# Metabolite changes between 14 and 28 days after flowering in grains of indica rice cultivar 9311

Grains of the field-grown indica rice cultivar 9311 were compared at 28 and 14 days after flowering. Over this interval the grain completes filling and enters desiccation. Freeze-dried grain was extracted with aqueous methanol and analysed by reverse-phase LC-MS in positive mode.

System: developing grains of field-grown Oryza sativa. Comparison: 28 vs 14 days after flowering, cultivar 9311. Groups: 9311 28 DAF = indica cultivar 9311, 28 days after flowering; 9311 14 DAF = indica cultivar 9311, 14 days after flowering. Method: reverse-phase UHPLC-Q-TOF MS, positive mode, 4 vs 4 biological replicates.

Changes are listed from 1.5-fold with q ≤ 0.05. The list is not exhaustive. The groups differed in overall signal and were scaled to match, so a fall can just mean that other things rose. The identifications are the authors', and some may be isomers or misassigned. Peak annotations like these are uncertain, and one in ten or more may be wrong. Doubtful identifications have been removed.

Of 52 compounds tested, 2 were higher and 20 lower in “9311 28 DAF” than in “9311 14 DAF”.

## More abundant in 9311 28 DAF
{"Metabolite": "Phytocassane C", "Fold change": "2.2-fold", "Consistent replicates": "4/4", "q": "4e-05"}
{"Metabolite": "2-Amino-1,3-eicosanediol", "Fold change": "1.5-fold", "Consistent replicates": "4/4", "q": 0.01}

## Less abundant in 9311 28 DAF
{"Name": "Argininosuccinic acid", "Fold change": "23-fold", "Consistent replicates": "4/4", "q": "4e-10"}
{"Name": "2-Aminoadipic acid", "Fold change": "16-fold", "Consistent replicates": "4/4", "q": "3e-09"}
{"Name": "5'-Methylthioadenosine", "Fold change": "7-fold", "Consistent replicates": "4/4", "q": "1e-08"}
{"Name": "Adenosine", "Fold change": "6.7-fold", "Consistent replicates": "4/4", "q": "9e-09"}
{"Name": "Guanosine", "Fold change": "5.2-fold", "Consistent replicates": "4/4", "q": "9e-09"}
{"Name": "Glu-Leu", "Fold change": "4.6-fold", "Consistent replicates": "4/4", "q": "3e-05"}
{"Name": "Leucine", "Fold change": "3.8-fold", "Consistent replicates": "4/4", "q": "1e-07"}
{"Name": "GABA", "Fold change": "3.6-fold", "Consistent replicates": "4/4", "q": "2e-07"}
{"Name": "Nicotinamide", "Fold change": "3.3-fold", "Consistent replicates": "4/4", "q": "3e-06"}
{"Name": "Lysine", "Fold change": "3-fold", "Consistent replicates": "4/4", "q": "2e-06"}
{"Name": "Isoleucine", "Fold change": "3-fold", "Consistent replicates": "4/4", "q": "1e-06"}
{"Name": "Nicotinic acid", "Fold change": "2.7-fold", "Consistent replicates": "4/4", "q": "4e-06"}
{"Name": "Cytosine", "Fold change": "2.6-fold", "Consistent replicates": "4/4", "q": "2e-05"}
{"Name": "Methionine", "Fold change": "2-fold", "Consistent replicates": "4/4", "q": "3e-05"}
{"Name": "MG 18:2", "Fold change": "2-fold", "Consistent replicates": "4/4", "q": "2e-05"}
{"Name": "Glutamic acid", "Fold change": "1.9-fold", "Consistent replicates": "4/4", "q": "4e-05"}
{"Name": "Proline", "Fold change": "1.7-fold", "Consistent replicates": "4/4", "q": 0.0007}
{"Name": "Serine", "Fold change": "1.7-fold", "Consistent replicates": "4/4", "q": 0.0002}
{"Name": "Pyridoxine", "Fold change": "1.5-fold", "Consistent replicates": "3/3", "q": 0.0002}
{"Name": "Cucurbic acid", "Fold change": "1.5-fold", "Consistent replicates": "3/3", "q": 0.003}

Argininosuccinic acid and 2-aminoadipic acid, intermediates of arginine and lysine metabolism, fall more than fifteenfold. The nucleosides adenosine and guanosine and 5'-methylthioadenosine decline five- to sevenfold, as growth and cell division wind down. The diterpenoid phytoalexin phytocassane C rises about twofold.